Title: beta-Citrylglutamic acid

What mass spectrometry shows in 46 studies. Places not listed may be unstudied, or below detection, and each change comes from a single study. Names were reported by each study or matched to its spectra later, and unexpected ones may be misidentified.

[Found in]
blood plasma (Homo sapiens)	10 studies
blood serum (Homo sapiens)	6 studies
urine (Homo sapiens)	3 studies
gastrocnemius muscle (Mus musculus)	2 studies
brain (Mus musculus)	2 studies
milk (Bos taurus)	1 study
bronchial epithelial lining fluid (Homo sapiens)	1 study
sputum (Homo sapiens)	1 study
Ramos cells (Homo sapiens)	1 study
B cells (Homo sapiens)	1 study
B cells (Homo sapiens with Human gammaherpesvirus 4)	1 study
breast milk (Homo sapiens)	1 study
PC-3M cells (Homo sapiens)	1 study
skin (Homo sapiens)	1 study
patient-derived xenograft tumor (Homo sapiens with Mus musculus)	1 study
breast tumor (Homo sapiens)	1 study
meconium (Homo sapiens)	1 study
leukocytes (Homo sapiens)	1 study
MCF-7 cells (Homo sapiens)	1 study
MDA-MB-231 cells (Homo sapiens)	1 study
glioblastoma xenograft (Homo sapiens with Mus musculus)	1 study
pancreas (Homo sapiens)	1 study
lung (Mus musculus)	1 study
lens (Mus musculus)	1 study
lens fiber cells (Mus musculus)	1 study
skeletal muscle (Mus musculus)	1 study
blood serum (Mus musculus)	1 study
prostate (Mus musculus)	1 study
placenta (Mus musculus)	1 study
fetal serum (Mus musculus)	1 study
cerebral cortex (Mus musculus)	1 study
striatum (Mus musculus)	1 study
quadriceps muscle (Mus musculus)	1 study
liver (Mus musculus)	1 study
blood serum (Rattus norvegicus)	1 study
blood serum (Sus scrofa)	1 study
heart (Sus scrofa)	1 study

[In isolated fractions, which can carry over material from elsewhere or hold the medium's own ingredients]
End1/E6E7 cells, culture medium (Homo sapiens with Gardnerella vaginalis)	1 study
VK2/E6E7 cells, culture medium (Homo sapiens)	1 study
VK2/E6E7 cells, culture medium (Homo sapiens with Gardnerella vaginalis)	1 study
VK2/E6E7 cells, culture medium (Homo sapiens with Lactobacillus crispatus)	1 study

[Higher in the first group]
human EDTA blood plasma from adults in HLA-identical sibling stem cell transplant pairs | transplant recipients at acute GVHD onset vs healthy sibling donors | 1.7× (n=26)
venous blood serum of healthy adult men | after maximal exercise vs at rest, endurance athletes | 1.7× (n=11)
brain tissue (cortex, hippocampus and thalamus) of male C57BL/6J mice | stroke ipsilateral vs sham, 2 weeks | 1.8× (n=6)
lung of female ApoE-/- mice | cigarette smoke vs filtered air, 6 months | 2.1× (n=9)
skin biopsies from the lower leg of older human adults | acute wound edge day 1 vs unwounded skin | 2× (n=13)
skin biopsies from the lower leg of older human adults | acute wound edge day 7 vs unwounded skin | 5.7× (n=13)
skin biopsies from the lower leg of older human adults | acute wound edge day 7 vs day 1 | 2.2× (n=13)
skin biopsies from the lower leg of older human adults | chronic venous ulcer edge vs unwounded skin | 21× (n=9)

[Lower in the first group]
brain tissue (cortex, hippocampus and thalamus) of male C57BL/6J mice | stroke ipsilateral vs sham, 1 day | 1.5× (n=6)
mid-brain segment including basal ganglia of C57BL/6 mice | postnatal day 56 vs postnatal day 21, vehicle-treated | 1.7× (n=6)
lung of female ApoE-/- mice | smoking cessation after 3 months vs continued cigarette smoke, 6 months | 2× (n=9)
lyophilized dairy products made from cow's milk | yogurt (fermented) vs non-fermented milk | 2.6× (n=5)
xenografts in Swiss nude mice of an IACS-010759-responsive patient-derived ER+ breast cancer bone metastasis model | IACS-010759 vs untreated, IACS-responsive PDX | 1.7× (n=5)
dorsolateral prostate lobes of 24-week-old FVB mice | Hi-MYC vs wild type, both on control diet | 15× (n=6)
dorsolateral prostate lobes of 24-week-old FVB mice | Hi-MYC vs wild type, both on high-fat diet | 12× (n=6)